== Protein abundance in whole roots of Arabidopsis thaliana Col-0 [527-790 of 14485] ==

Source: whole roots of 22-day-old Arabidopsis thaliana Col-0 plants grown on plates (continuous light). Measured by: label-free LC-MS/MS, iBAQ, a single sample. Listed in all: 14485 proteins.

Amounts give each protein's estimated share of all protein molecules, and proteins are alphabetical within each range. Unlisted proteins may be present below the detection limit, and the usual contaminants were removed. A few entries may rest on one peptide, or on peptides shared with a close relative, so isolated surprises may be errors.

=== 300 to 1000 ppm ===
* ACLA-3, ATP-citrate synthase alpha chain protein 3
* AED3, Aspartyl protease AED3
* AGAL3, Alpha-galactosidase 3
* ALAAT1, Alanine aminotransferase 1, mitochondrial
* ALDH10A8, Aminoaldehyde dehydrogenase ALDH10A8, chloroplastic
* ALDH12A1, Delta-1-pyrroline-5-carboxylate dehydrogenase 12A1, mitochondrial
* ALDH2B4, Aldehyde dehydrogenase family 2 member B4, mitochondrial
* ASP3, Aspartate aminotransferase 3, chloroplastic
* At1g13930, Nodulin-related protein 2
* At1g18980, Germin-like protein subfamily T member 2
* At1g41830, AT1G41830 protein
* AT1G70770
* At1g76160, Pectinesterase, putative
* AT2G30200
* At2g44310, (thale cress) hypothetical protein
* At2g45300, 3-phosphoshikimate 1-carboxyvinyltransferase, chloroplastic
* AT2S1, 2S seed storage protein 1
* At3g07230, Wound-induced basic protein
* At3g14220, GDSL esterase/lipase At3g14220
* At3g62120, Proline--tRNA ligase, cytoplasmic
* At4g13180, Uncharacterized protein
* At4g28440, Uncharacterized protein At4g28440
* At4g34450, Coatomer subunit gamma
* At4g38220, N-acyl-aliphatic-L-amino acid amidohydrolase
* At5g10160, 3-hydroxyacyl-[acyl-carrier-protein] dehydratase
* At5g12940, Leucine-rich repeat-containing N-terminal plant-type domain-containing protein
* At5g44380, Berberine bridge enzyme-like 24
* At5g52840, Probable NADH dehydrogenase [ubiquinone] 1 alpha subcomplex subunit 5, mitochondrial
* At5g63680, Pyruvate kinase
* ATTLL1
* ATX1, Copper transport protein ATX1
* BAS1, 2-Cys peroxiredoxin BAS1, chloroplastic
* BCA4, Beta carbonic anhydrase 4
* CCT1, T-complex protein 1 subunit alpha
* CHI3, Probable chalcone--flavanone isomerase 3
* CHS, Chalcone synthase
* CLC2, Clathrin light chain 2
* CML27, Probable calcium-binding protein CML27
* COX2, Cytochrome c oxidase subunit 2
* COX6B-1, Cytochrome c oxidase subunit 6b-1
* CYP19-3, Peptidyl-prolyl cis-trans isomerase CYP19-3
* CYP19-4, Peptidyl-prolyl cis-trans isomerase CYP19-4
* CYP83B1, Cytochrome P450 83B1
* CYS1, Cysteine proteinase inhibitor 1
* EMB1144, Chorismate synthase, chloroplastic
* ERD10, Dehydrin ERD10
* EXL4, Protein EXORDIUM-like 4
* FKBP15-2, Peptidyl-prolyl cis-trans isomerase FKBP15-2
* GDI2, Guanosine nucleotide diphosphate dissociation inhibitor 2
* GGP1, Gamma-glutamyl peptidase 1
* GLDP1, Glycine dehydrogenase (decarboxylating) 1, mitochondrial
* GLPK, Glycerol kinase
* GLYR1, Glyoxylate/succinic semialdehyde reductase 1
* HACL, 2-hydroxyacyl-CoA lyase
* HSP70-10, Heat shock 70 kDa protein 10, mitochondrial
* HSP70-6, Heat shock 70 kDa protein 6, chloroplastic
* HXK1, Hexokinase-1
* LPD2, Dihydrolipoyl dehydrogenase 2, chloroplastic
* LRX4, Leucine-rich repeat extensin-like protein 4
* MAM3, Methylthioalkylmalate synthase 3, chloroplastic
* MSBP1, Membrane steroid-binding protein 1
* MT-CYB, Cytochrome b
* MVD1, Diphosphomevalonate decarboxylase MVD1, peroxisomal
* NIT1, Nitrilase 1
* NMT2, Phosphoethanolamine N-methyltransferase 2
* NOP5-2, Probable nucleolar protein 5-2
* NTF2A, Nuclear transport factor 2A
* NUCL1, Nucleolin 1
* OASC, Cysteine synthase, mitochondrial
* OMTF3
* OSM34, Osmotin-like protein OSM34
* PAA2, Proteasome subunit alpha type-6-B
* PAB2, Polyadenylate-binding protein 2
* PAC1, Proteasome subunit alpha type-4-A
* PATL1, Patellin-1
* PATL3, Patellin-3
* PATL4, Patellin-4
* PBB1, Proteasome subunit beta type-7-A
* PBC1, Proteasome subunit beta type-3-A
* PBE1, Proteasome subunit beta type-5-A
* PDH-E1 ALPHA, Pyruvate dehydrogenase E1 component subunit alpha-3, chloroplastic
* PFP-ALPHA1, Pyrophosphate--fructose 6-phosphate 1-phosphotransferase subunit alpha 1
* PGI1, Glucose-6-phosphate isomerase 1, chloroplastic
* PKP2, Plastidial pyruvate kinase 2
* PLP1, Patatin-like protein 1
* PMM, Phosphomannomutase
* PRS4, Ribose-phosphate pyrophosphokinase 4
* psbC, Photosystem II CP43 reaction center protein
* psbD, Photosystem II D2 protein
* PYRE-F, Uridine 5'-monophosphate synthase
* RABE1C, Ras-related protein RABE1c
* RANBP1A, Ran-binding protein 1 homolog a
* RBCS-2B, Ribulose bisphosphate carboxylase small subunit 2B, chloroplastic
* RGP1, UDP-arabinopyranose mutase 1
* RHM1, Trifunctional UDP-glucose 4,6-dehydratase/UDP-4-keto-6-deoxy-D-glucose 3,5-epimerase/UDP-4-keto-L-rhamnose-reductase RHM1
* RPL13AB, Large ribosomal subunit protein uL13y
* RPL19C, Large ribosomal subunit protein eL19y
* RPL32B, Large ribosomal subunit protein eL32y
* RPL36A, Large ribosomal subunit protein eL36z
* RPL37C, Large ribosomal subunit protein eL37x
* RPL38A, Large ribosomal subunit protein eL38z/eL38y
* RPL6A, Large ribosomal subunit protein eL6z
* RPN10, 26S proteasome non-ATPase regulatory subunit 4 homolog
* RPN1A, 26S proteasome non-ATPase regulatory subunit 2 homolog A
* RPS10C, Small ribosomal subunit protein eS10x
* RPS24A, Small ribosomal subunit protein eS24z
* RPS25E, Small ribosomal subunit protein eS25w
* RPT3, 26S proteasome regulatory subunit 6B homolog
* RPT5B, 26S proteasome regulatory subunit 6A homolog B
* SAHH2, Adenosylhomocysteinase 2
* SAL1, 3'(2'),5'-bisphosphate nucleotidase 1
* SBT1.4, Subtilisin-like protease SBT1.4
* SCP2, Sterol carrier protein 2
* SDH2-1, Succinate dehydrogenase [ubiquinone] iron-sulfur subunit 1, mitochondrial
* SFGH, S-formylglutathione hydrolase
* SHM1, Serine hydroxymethyltransferase 1, mitochondrial
* SOUL-1
* SPR1, Protein SPIRAL1
* SSU2, 3-isopropylmalate dehydratase small subunit 2
* SSU3, 3-isopropylmalate dehydratase small subunit 3
* SUMO1, Small ubiquitin-related modifier 1
* TGG4, Myrosinase 4
* TMN9, Transmembrane 9 superfamily member 9
* TUBB6, Tubulin beta-6 chain
* UEV1C, Ubiquitin-conjugating enzyme E2 variant 1C
* UXS3, UDP-glucuronic acid decarboxylase 3
* XTH24, Xyloglucan endotransglucosylase/hydrolase protein 24
* XYL1, Alpha-xylosidase 1
* Y14, RNA-binding protein Y14
* YMF19, ATP synthase protein YMF19

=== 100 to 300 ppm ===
* AAC2, ADP,ATP carrier protein 2, mitochondrial
* ADF3, Actin-depolymerizing factor 3
* AGT2, Alanine--glyoxylate aminotransferase 2 homolog 1, mitochondrial
* AKR2B, Ankyrin repeat domain-containing protein 2B
* ALATS, Alanine--tRNA ligase
* ALDH3H1, Aldehyde dehydrogenase family 3 member H1
* ALDH6B2, Methylmalonate-semialdehyde dehydrogenase [acylating], mitochondrial
* ANN2, Annexin D2
* APM1, Aminopeptidase M1
* APS4, ATP sulfurylase 4, chloroplastic
* At1g08160, Uncharacterized protein At1g08160
* At1g14960, (thale cress) hypothetical protein
* At1g22410, Phospho-2-dehydro-3-deoxyheptonate aldolase
* At1g77710, Ubiquitin-fold modifier 1
* At2g20760, Clathrin light chain 1
* At2g21250, NAD(P)-linked oxidoreductase superfamily protein
* At2g27730, Uncharacterized protein At2g27730, mitochondrial
* At2g32520, Alpha/beta-Hydrolases superfamily protein
* At2g34250, AT2G34250 protein
* At2g40660, Nucleic acid-binding, OB-fold-like protein
* At2g43610, Endochitinase At2g43610
* AT2S3, 2S seed storage protein 3
* AT3G07480
* AT3G07720
* At3g17940, Aldose 1-epimerase
* At3g22850, (thale cress) hypothetical protein
* At3g26450, Major latex protein, putative
* At4g02290, Endoglucanase 17
* At4g19880, Uncharacterized protein At4g19880
* At4g23680, Bet v I/Major latex protein domain-containing protein
* At4g28940, Phosphorylase superfamily protein
* At4g29680, Alkaline-phosphatase-like family protein
* AT5G08060
* At5g16450, Putative 4-hydroxy-4-methyl-2-oxoglutarate aldolase 2
* At5g38170, (thale cress) hypothetical protein
* AT5G62350
* CAC2, Biotin carboxylase, chloroplastic
* CAD5, Cinnamyl alcohol dehydrogenase 5
* CAP1, Cyclase-associated protein 1
* CATHB3, Cathepsin B-like protease 3
* CCT5, T-complex protein 1 subunit epsilon
* COX5B-2, Cytochrome c oxidase subunit 5b-2, mitochondrial
* CPK3, Calcium-dependent protein kinase 3
* CSD1, Superoxide dismutase [Cu-Zn] 1
* CSE, Caffeoylshikimate esterase
* CYTB5-D, Cytochrome B5 isoform D
* CYTC-1, Cytochrome c-1
* DAP, LL-diaminopimelate aminotransferase, chloroplastic
* DHAD, Dihydroxy-acid dehydratase, chloroplastic
* DHAR2, Glutathione S-transferase DHAR2
* DHS1, Phospho-2-dehydro-3-deoxyheptonate aldolase 1, chloroplastic
* EIF6-2, Eukaryotic translation initiation factor 6-2
* EMB3003, Dihydrolipoyllysine-residue acetyltransferase component 5 of pyruvate dehydrogenase complex, chloroplastic
* F3H, Naringenin,2-oxoglutarate 3-dioxygenase
* FOLD2, Bifunctional protein FolD 2
* FUM1, Fumarate hydratase 1, mitochondrial
* G6PD6, Glucose-6-phosphate 1-dehydrogenase 6, cytoplasmic
* GLN1-1, Glutamine synthetase cytosolic isozyme 1-1
* GPX2, Probable glutathione peroxidase 2
* GSDA, Guanosine deaminase
* GSTU8, Glutathione S-transferase U8
* IMPA1, Importin subunit alpha-1
* JAL20, Jacalin-related lectin 20
* KCR1, Very-long-chain 3-oxoacyl-CoA reductase 1
* KTI1, Kunitz trypsin inhibitor 1
* LAC3, Laccase-3
* LAC7, Laccase-7
* LOX1, Linoleate 9S-lipoxygenase 1
* LTA2, Dihydrolipoyllysine-residue acetyltransferase component 4 of pyruvate dehydrogenase complex, chloroplastic
* LTA3, Dihydrolipoyllysine-residue acetyltransferase component 1 of pyruvate dehydrogenase complex, mitochondrial
* LYSA2, Diaminopimelate decarboxylase 2, chloroplastic
* MPA1, Puromycin-sensitive aminopeptidase
* MTHFR2, Methylenetetrahydrofolate reductase (NADH) 2
* NAD9, NADH dehydrogenase [ubiquinone] iron-sulfur protein 3
* NOP56
* NRP1, NAP1-related protein 1
* NUP62, Nuclear pore complex protein NUP62
* PAB8, Polyadenylate-binding protein 8
* PDIL1-3, Protein disulfide isomerase-like 1-3
* PDIL2-3, Protein disulfide-isomerase 2-3
* PDX13, Pyridoxal 5'-phosphate synthase subunit PDX1.3
* PER49, Peroxidase 49
* PER50, Peroxidase 50
* PFP-ALPHA2, Pyrophosphate--fructose 6-phosphate 1-phosphotransferase subunit alpha 2
* PIP1-5, Probable aquaporin PIP1-5
* PKP1, Plastidial pyruvate kinase 1, chloroplastic
* PMDH1, Malate dehydrogenase 1, peroxisomal
* PPC3-1.2, Probable protein phosphatase 2C 20
* psbB, Photosystem II CP47 reaction center protein
* psbH, Photosystem II reaction center protein H
* PSBO1, Oxygen-evolving enhancer protein 1-1, chloroplastic
* RABC1, Ras-related protein RABC1
* RABG3F, Ras-related protein RABG3f
* RBP45B, Polyadenylate-binding protein RBP45B
* RBP45C, Polyadenylate-binding protein RBP45C
* RGP4, Probable UDP-arabinopyranose mutase 4
* RHM2, Trifunctional UDP-glucose 4,6-dehydratase/UDP-4-keto-6-deoxy-D-glucose 3,5-epimerase/UDP-4-keto-L-rhamnose-reductase RHM2
* RPL18B, Large ribosomal subunit protein eL18y
* RPL35AB, Large ribosomal subunit protein eL33z
* RPN2A, 26S proteasome non-ATPase regulatory subunit 1 homolog A
* RPS10B, Small ribosomal subunit protein eS10y
* RPS16C, Small ribosomal subunit protein uS9x
* RPS3AA, Small ribosomal subunit protein eS1z
* RPS7B, Small ribosomal subunit protein eS7y
* RSZ22, Serine/arginine-rich splicing factor RSZ22
* SBT4.12, Subtilisin-like protease SBT4.12
* SDH, Sorbitol dehydrogenase
* SDH5, Succinate dehydrogenase subunit 5, mitochondrial
* SDRA, Short-chain dehydrogenase/reductase SDRA
* sks4
* SPDSYN2, Spermidine synthase 2
* SR34, Serine/arginine-rich-splicing factor SR34
* SRPP, Protein SEED AND ROOT HAIR PROTECTIVE PROTEIN
* SSL8, Protein STRICTOSIDINE SYNTHASE-LIKE 8
* SSL9, Protein STRICTOSIDINE SYNTHASE-LIKE 9
* SSU1, 3-isopropylmalate dehydratase small subunit 1
* STR1, Thiosulfate/3-mercaptopyruvate sulfurtransferase 1, mitochondrial
* SYNC1, Asparagine--tRNA ligase, cytoplasmic 1
* SYT1, Synaptotagmin-1
* TEB, Protein TEEBE
* TIR, Toll/interleukin-1 receptor-like protein
* TPP2, Tripeptidyl-peptidase 2
* TS1, Threonine synthase 1, chloroplastic
* TSA1, Tryptophan synthase alpha chain, chloroplastic
* TUBB5, Tubulin beta-5 chain
* TUFA, Elongation factor Tu, chloroplastic
* UBA1, Ubiquitin-activating enzyme E1 1
* UGP2, UTP--glucose-1-phosphate uridylyltransferase 2
* UXS2, UDP-glucuronic acid decarboxylase 2
* VDAC4, Mitochondrial outer membrane protein porin 4
* VHA-H, V-type proton ATPase subunit H
* VSP1, Vegetative storage protein 1
* XTH19, Xyloglucan endotransglucosylase/hydrolase protein 19
* XTH7, Probable xyloglucan endotransglucosylase/hydrolase protein 7